== Metabolites in the medium of human ECT1/E6E7 cervical cells co-cultured with Acinetobacter lwoffii for 30 h ==

HPV16 E6/E7-immortalized ECT1/E6E7 ectocervical epithelial cells were co-cultured with the bacterium Acinetobacter lwoffii at a multiplicity of infection of 100. The co-culture was kept for 30 h in DMEM with 10% fetal bovine serum and no antibiotics. The shared supernatant was then profiled by untargeted reverse-phase LC-MS in positive ion mode. Because both organisms share the medium, metabolites cannot be assigned to one partner from this material alone.

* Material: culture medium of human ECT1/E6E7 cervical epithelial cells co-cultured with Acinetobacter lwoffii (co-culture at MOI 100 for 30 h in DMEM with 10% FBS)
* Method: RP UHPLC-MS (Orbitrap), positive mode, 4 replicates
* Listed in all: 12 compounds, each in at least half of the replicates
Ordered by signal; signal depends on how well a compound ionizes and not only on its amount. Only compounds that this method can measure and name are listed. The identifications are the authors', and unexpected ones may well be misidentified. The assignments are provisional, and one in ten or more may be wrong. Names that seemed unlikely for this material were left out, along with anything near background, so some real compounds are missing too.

rank	compound
1	Isoleucine
2	Tryptophan
3	Methionine
4	Pyridoxamine
5	Histidine
6	Folic acid
7	Sphinganine
8	LPC 16:0
9	Nicotinamide
10	LPC 18:1
11	CAR 4:0
12	Spermidine

Essential amino acids, all DMEM ingredients, lead the list. The medium vitamins folic acid and nicotinamide are also detected, as are serum-derived lipids such as lysophosphatidylcholines.